PC P-36:3

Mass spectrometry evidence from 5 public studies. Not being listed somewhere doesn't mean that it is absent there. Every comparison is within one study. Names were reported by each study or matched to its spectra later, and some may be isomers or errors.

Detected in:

  skeletal muscle (Homo sapiens)	1 study
  heart left ventricle (Homo sapiens)	1 study
  blood plasma (Homo sapiens)	1 study
  blood serum (Homo sapiens)	1 study
  liver (Mus musculus)	1 study